# Behenic acid

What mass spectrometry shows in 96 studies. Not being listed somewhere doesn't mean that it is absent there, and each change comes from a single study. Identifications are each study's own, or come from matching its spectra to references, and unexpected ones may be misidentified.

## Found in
- feces (Mus musculus) [7 studies]
- blood serum (Homo sapiens) [6 studies]
- blood plasma (Homo sapiens) [5 studies]
- feces (Homo sapiens) [4 studies]
- blood serum (Mus musculus) [4 studies]
- blood plasma (Mus musculus) [3 studies]
- colon contents (Mus musculus) [3 studies]
- liver (Mus musculus) [3 studies]
- blood serum (Sus scrofa) [3 studies]
- cecal contents (Gallus gallus) [2 studies]
- kidney (Mus musculus) [2 studies]
- tuber (Solanum tuberosum) [2 studies]
- larva (Anisakis simplex) [1 study]
- liver (Aquarana catesbeiana) [1 study]
- leaf (Avena sativa) [1 study]
- cultured cells (Candida glabrata) [1 study]
- antler tip mesenchyme (Cervus nippon) [1 study]
- leaf (Cucumis sativus) [1 study]
- kidney marrow (Danio rerio) [1 study]
- carcass (Drosophila melanogaster) [1 study]
- gut (Drosophila melanogaster) [1 study]
- HCT116 cells (Homo sapiens) [1 study]
- nasal cavity (Homo sapiens) [1 study]
- colorectal tumor (Homo sapiens) [1 study]
- HEK293T cells (Homo sapiens) [1 study]
- colon (Homo sapiens) [1 study]
- NCI-H460 cells (Homo sapiens) [1 study]
- tear fluid (Homo sapiens) [1 study]
- seminal plasma (Homo sapiens) [1 study]
- N/TERT-1 cells (Homo sapiens) [1 study]
- 786-O xenograft tumor (Homo sapiens with Mus musculus) [1 study]
- uterine fluid (Homo sapiens) [1 study]
- esophageal squamous cell carcinoma cells (Homo sapiens) [1 study]
- PANC-1 cells (Homo sapiens) [1 study]
- SW1990 cells (Homo sapiens) [1 study]
- leaf (Hordeum vulgare) [1 study]
- seed (Medicago truncatula) [1 study]
- epidermis (Mus musculus) [1 study]
- testis (Mus musculus) [1 study]
- tumor-associated macrophages (Mus musculus) [1 study]
- group 2 innate lymphoid cells (Mus musculus) [1 study]
- skin (Mus musculus) [1 study]
- tear fluid (Mus musculus) [1 study]
- heart (Mus musculus) [1 study]
- inner ear (Mus musculus) [1 study]
- embryonic stem cells (Mus musculus) [1 study]
- brown adipose tissue (Mus musculus) [1 study]
- cecal contents (Mus musculus) [1 study]
- cerebral cortex (Mus musculus) [1 study]
- seed (Oryza sativa) [1 study]
- rumen contents (Ovis aries) [1 study]
- hepatopancreas (Penaeus vannamei) [1 study]
- shoot (Solanum tuberosum) [1 study]
- backfat (Sus scrofa) [1 study]
- abdominal subcutaneous adipose tissue (Sus scrofa) [1 study]
- bone marrow adipose tissue (Sus scrofa) [1 study]
- intermuscular adipose tissue (Sus scrofa) [1 study]
- mammary adipose tissue (Sus scrofa) [1 study]
- subcutaneous adipose tissue (Sus scrofa) [1 study]
- pericardial adipose tissue (Sus scrofa) [1 study]
- mesenteric adipose tissue (Sus scrofa) [1 study]
- spleen-associated adipose tissue (Sus scrofa) [1 study]
- liver (Sus scrofa) [1 study]
- anther (Triticum aestivum with Fusarium graminearum) [1 study]
- berry (Vitis vinifera) [1 study]
- agricultural soil (microbial community) [1 study]
- grassland soil (microbial community) [1 study]
- forest soil (microbial community) [1 study]
- sinking marine particles (microbial community) [1 study]
- rhizosphere soil (microbial community with Glycine max) [1 study]

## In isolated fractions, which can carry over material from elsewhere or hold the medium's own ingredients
- Huh7 cells, Golgi apparatus (Homo sapiens) [1 study]
- blood plasma, extracellular vesicles (Homo sapiens) [1 study]
- leaf surface, surface exudates (Lactuca sativa with Escherichia coli) [1 study]
- proximal colon, mucus (Mus musculus) [1 study]
- mid colon, mucus (Mus musculus) [1 study]
- distal colon, mucus (Mus musculus) [1 study]

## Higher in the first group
- Fatp4 knockout vs heterozygous control, in fatty acid fraction of free lipids from epidermis of newborn mice: 2× (n=4)
- ischemia-reperfusion injury (45 days) vs uninjured, young mice, in kidneys of male C57BL/6J mice: 1.8× (n=3)
- ischemia-reperfusion injury (45 days) vs uninjured, aged mice, in kidneys of male C57BL/6J mice: 1.5× (n=3)

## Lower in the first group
- ASN2 deletion vs wild type, both 3 h in DMEM, in Candida glabrata cells incubated in DMEM: 13× (n=6)
- A769662 (8 h) vs DMSO, in SV40 large T-immortalized mouse embryonic fibroblasts: 1.7× (n=3)
- A769662 plus erastin vs erastin alone (8 h), in SV40 large T-immortalized mouse embryonic fibroblasts: 2× (n=3)
- Fatp4 knockout with Fatp1 transgene vs Fatp4 knockout, in fatty acid fraction of free lipids from epidermis of newborn mice: 2× (n=5)
- hemocyanin RNAi knockdown vs EGFP dsRNA control, in hepatopancreas of Pacific white shrimp (Penaeus vannamei): 3.1× (n=10)
- female vs male, both XY sex chromosomes, in liver of mice: 2.3× (n=11)
- female vs male, both XX sex chromosomes, in liver of mice: 2× (n=10)
- 300 m vs 150 m depth, in sinking particles (marine snow) collected by net trap in the North Pacific Subtropical Gyre: 4× (n=13)